Sterol lipids in the cerebral nuclei (striatum and pallidum) of 6-week-old female C57BL/6J mice

The cerebral nuclei, the basal ganglia structures that include the striatum and pallidum, were dissected from young adult female mice. Total sterols were released by alkaline hydrolysis, converted to picolinyl esters and measured by LC-ion mobility-MS/MS against a library of sterol standards and predicted properties.

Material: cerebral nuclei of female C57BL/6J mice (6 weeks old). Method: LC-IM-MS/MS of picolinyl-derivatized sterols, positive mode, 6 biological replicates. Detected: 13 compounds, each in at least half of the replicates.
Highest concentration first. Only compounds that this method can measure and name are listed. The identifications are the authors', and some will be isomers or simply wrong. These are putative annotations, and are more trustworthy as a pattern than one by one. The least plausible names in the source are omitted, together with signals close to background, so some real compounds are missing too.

| rank | molecule |
| --- | --- |
| 1 | Cholesterol |
| 2 | Desmosterol |
| 3 | Zymosterol |
| 4 | 7-Dehydrocholesterol |
| 5 | Cholestanol |
| 6 | Campesterol |
| 7 | 5,6alpha-Epoxycholesterol |
| 8 | Pregnenolone |
| 9 | 24,25-Dihydrolanosterol |
| 10 | beta-Sitosterol |
| 11 | 4beta-Hydroxycholesterol |
| 12 | Lanosterol |
| 13 | 24S,25-Epoxycholesterol |

Desmosterol and zymosterol rank immediately below cholesterol, ahead of 7-dehydrocholesterol, pointing to substantial flux through the Bloch branch of cholesterol synthesis in this tissue. Oxidized derivatives such as 5,6alpha-epoxycholesterol and 24S,25-epoxycholesterol appear at much lower levels; the former can also arise by autoxidation.